Lipid mediators in mouse bronchoalveolar lavage fluid 3 days after low-dose influenza A PR8 infection versus mock

C57BL/6 mice were infected intranasally with 200 PFU of the mouse-adapted H1N1 strain A/Puerto Rico/8/34 (PR8), and bronchoalveolar lavage fluid was taken 3 days later. These samples were compared with lavage from PBS mock-inoculated mice collected at day 18. Eicosanoids and related mediators were quantified by targeted LC-MS/MS with deuterated standards.

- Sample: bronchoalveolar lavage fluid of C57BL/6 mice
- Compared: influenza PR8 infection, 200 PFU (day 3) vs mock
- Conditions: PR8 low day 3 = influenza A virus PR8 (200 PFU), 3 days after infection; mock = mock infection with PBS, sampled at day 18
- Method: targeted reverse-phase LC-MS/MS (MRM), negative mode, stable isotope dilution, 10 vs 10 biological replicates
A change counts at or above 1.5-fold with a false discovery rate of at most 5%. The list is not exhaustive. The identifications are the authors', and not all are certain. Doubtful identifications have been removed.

Of 49 compounds tested, 9 were higher and 1 lower in “PR8 low day 3” than in “mock”.

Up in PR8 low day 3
Adrenic acid: 5.9×, 10/10 agree; Prostaglandin E2: 5.7×, 10/10 agree; 13,14-Dihydro-15-keto-PGE2: 3.9×, 10/10 agree; 15-HETrE: 3.2×, 10/10 agree; 4-HDoHE: 2.7×, 10/10 agree; 19,20-DiHDPA: 2.6×, 10/10 agree; Arachidonic acid: 2.5×, 10/10 agree; 11-HETE: 2.3×, 10/10 agree; Prostaglandin F2alpha: 1.9×, 10/10 agree.

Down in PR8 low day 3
LTB4: 4.4×, 10/10 agree.

PGE2 rises together with its inactivation product 13,14-dihydro-15-keto-PGE2, alongside PGF2alpha and 11-HETE. This points to increased cyclooxygenase activity. Free adrenic and arachidonic acid also increase, while LTB4 is lower than in the mock group.